# Negative-mode metabolites in mouse kidney 10 days after unilateral ischemia-reperfusion, with and without roxadustat

In adult male C57BL/6 mice, the right renal pedicle was clamped for 45 minutes and then reopened. Sham-operated mice served as controls. From day 3 the injured mice received daily intraperitoneal FG4592 (roxadustat) or vehicle, and kidneys were taken at day 10. Roxadustat inhibits the prolyl hydroxylases that mark hypoxia-inducible factors for degradation, so it stabilizes HIF and switches on hypoxia-responsive genes.

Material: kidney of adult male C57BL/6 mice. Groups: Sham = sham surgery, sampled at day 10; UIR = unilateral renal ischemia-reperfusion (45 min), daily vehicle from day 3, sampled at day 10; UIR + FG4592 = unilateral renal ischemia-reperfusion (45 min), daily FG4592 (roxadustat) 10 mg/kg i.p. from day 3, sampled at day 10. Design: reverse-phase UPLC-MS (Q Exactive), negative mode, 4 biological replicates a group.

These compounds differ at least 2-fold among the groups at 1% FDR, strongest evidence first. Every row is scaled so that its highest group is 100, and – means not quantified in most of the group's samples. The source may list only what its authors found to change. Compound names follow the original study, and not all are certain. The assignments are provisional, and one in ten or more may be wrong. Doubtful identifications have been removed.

Inosine: Sham = 100, UIR = 10, UIR + FG4592 = 16; 4-Pyridoxic acid: Sham = 100, UIR = 13, UIR + FG4592 = 20; FAD: Sham = 100, UIR = 14, UIR + FG4592 = 29; Adenosine: Sham = 100, UIR = 26, UIR + FG4592 = 22; Docosahexaenoic acid: Sham = 100, UIR = 24, UIR + FG4592 = 19; Ribulose 5-phosphate: Sham = 100, UIR = 30, UIR + FG4592 = 35; FMN: Sham = 100, UIR = 22, UIR + FG4592 = 33; ADP: Sham = 100, UIR = 14, UIR + FG4592 = 15; Adenine: Sham = 100, UIR = 31, UIR + FG4592 = 40; Arachidonic acid: Sham = 100, UIR = 61, UIR + FG4592 = 32; Citric acid: Sham = 29, UIR = 100, UIR + FG4592 = 51; Citrulline: Sham = 43, UIR = 96, UIR + FG4592 = 100; 3-Hydroxybutyric acid: Sham = 79, UIR = 100, UIR + FG4592 = 43.

Most of these compounds peak in sham kidneys, including inosine, adenosine, adenine, the flavin cofactors FAD and FMN, and the polyunsaturated fatty acids docosahexaenoic and arachidonic acid. On most of them the roxadustat-treated kidneys sit close to the vehicle-treated injured kidneys. Ten days after ischemia the injured kidney has lost tubular epithelium and gained inflammatory and fibrotic tissue, so part of any difference reflects changed tissue composition.